Fatty acids in medium conditioned by mouse cancer-associated adipocytes with and without Zeb1 induction

Mouse 3T3-derived adipocytes with tetracycline-inducible Zeb1 were co-cultured with EO771 mouse breast cancer cells for six days, with Zeb1 either induced or not. After the cancer cells were removed, the adipocytes were kept for two days in low-glucose medium with 2% fetal bovine serum, and the fatty acids in that medium were measured as methyl esters by targeted GC-MS. Zeb1 is a zinc-finger transcription factor, and in this system lower Zeb1 in adipocytes is linked to activation of Atgl- and Hsl-dependent lipolysis, which breaks down stored triglycerides and releases free fatty acids.

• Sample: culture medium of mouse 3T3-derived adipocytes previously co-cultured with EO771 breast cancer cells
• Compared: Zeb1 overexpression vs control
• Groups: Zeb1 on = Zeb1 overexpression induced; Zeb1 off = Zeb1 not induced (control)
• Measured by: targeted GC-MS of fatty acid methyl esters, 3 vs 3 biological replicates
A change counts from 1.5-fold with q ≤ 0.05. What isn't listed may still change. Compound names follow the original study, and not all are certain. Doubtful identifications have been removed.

Of 34 compounds tested, none was higher and 24 lower in “Zeb1 on” than in “Zeb1 off”.

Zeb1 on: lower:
Methyl linolenate: 4.1x, 3/3 agree; Methyl octanoate: 3.3x, 3/3 agree; Methyl linoleate: 3.2x, 3/3 agree; Methyl 11Z,14Z-eicosadienoate: 2.6x, 3/3 agree; Methyl tridecanoate: 2.6x, 3/3 agree; Methyl pentadecanoate: 2.5x, 3/3 agree; Methyl docosahexaenoate: 2.4x, 3/3 agree; Methyl gamma-linolenate: 2.4x, 3/3 agree; Methyl docosapentaenoate: 2.4x, 3/3 agree; Methyl palmitoleate: 2.4x, 3/3 agree; Methyl 10Z-heptadecenoate: 2.3x, 3/3 agree; Methyl eicosapentaenoate: 2.3x, 3/3 agree; Methyl myristate: 2.3x, 3/3 agree; Methyl arachidonate: 2.3x, 3/3 agree; Methyl oleate: 2.1x, 3/3 agree.
Methyl docosatetraenoate: 2.1x, 3/3 agree; Methyl heptadecanoate: 2.1x, 3/3 agree; Methyl dodecanoate: 1.8x, 3/3 agree; Methyl palmitate: 1.7x, 3/3 agree; Methyl arachidate: 1.6x, 3/3 agree; Methyl stearate: 1.6x, 3/3 agree; Methyl behenate: 1.6x, 3/3 agree; Methyl 11Z-eicosenoate: 1.5x, 3/3 agree; Methyl nervonate: 1.5x, 3/3 agree.

All 24 fatty acids that passed the test were lower when Zeb1 was induced. These include saturated and monounsaturated species such as palmitate, palmitoleate and oleate, and also essential polyunsaturated ones such as linoleate and linolenate, which adipocytes cannot make. That breadth fits a general reduction in fatty acid release rather than a change in a single synthetic step.